Metabolites in rumen fluid of control beef calves (Bos taurus), negative-mode LC-MS

Rumen fluid was sampled from beef calves on a control diet without microplastics, as the reference group in a feeding study of microplastic exposure. The rumen is the first fermentation chamber of the cattle stomach, where a dense microbial community breaks down forage into organic acids, microbial biomass and other products the animal then absorbs. Small molecules were surveyed by untargeted reverse-phase liquid chromatography–mass spectrometry in negative ion mode, which favours acids and other compounds that readily lose a proton.

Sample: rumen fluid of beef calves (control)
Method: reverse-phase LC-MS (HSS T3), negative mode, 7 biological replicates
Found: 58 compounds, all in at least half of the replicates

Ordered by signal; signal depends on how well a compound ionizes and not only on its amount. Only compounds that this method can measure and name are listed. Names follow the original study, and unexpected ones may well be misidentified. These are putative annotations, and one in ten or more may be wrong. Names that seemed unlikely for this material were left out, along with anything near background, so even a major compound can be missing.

Succinic acid
Pantothenic acid
Ketoleucine
2-Hydroxyglutaric acid
Malic acid
3-(3-Hydroxyphenyl)propanoic acid
Thymidine
Lactic acid
Deoxyinosine
Glyceric acid
Citramalic acid
Uric acid
Citrulline
2-Isopropylmalic acid
2-Hydroxyisobutyric acid
Pseudouridine
Glucuronic acid
Xanthosine
Deoxyuridine
9,12,13-TriHOME
dTMP
2-Methylglutaric acid
Orotic acid
Pantoic acid
Asp-Ile
Tyrosine
Glucose
3-Hydroxybutyric acid
Glycolic acid
Oxalic acid
2-Oxoglutaric acid
Val-Val
4-Pyridoxic acid
Benzoic acid
Threonine
3-Isopropylmalic acid
Deoxycholic acid
2-Hydroxycaproic acid
Isobutyrylglycine
2-Methylbutyrylglycine
Deoxyguanosine
Malonic acid
Aspartic acid
Asp-Leu
3-Hydroxyhexadecanoic acid
dCMP
Phe-Pro
3-Hydroxydodecanoic acid
2-Hydroxy-3-methylpentanoic acid
Asn-Leu
Pro-Pro
Val-Gly
Dihydrocaffeic acid
Val-Phe
9-HODE
Phe-Leu
Ala-Leu
Ser-Leu

Succinic acid leads the list, in keeping with its role as a microbial fermentation intermediate in the rumen. Phenolic acids such as 3-(3-hydroxyphenyl)propanoic acid and dihydrocaffeic acid, which gut microbes typically form from plant polyphenols, also appear, and lower down are many short dipeptides, likely from microbial protein breakdown. Acetate, propionate and butyrate, the main rumen fermentation acids, are absent from the list; such small volatile acids are poorly retained and detected by this method, so the list does not reflect the full acid profile of rumen fluid.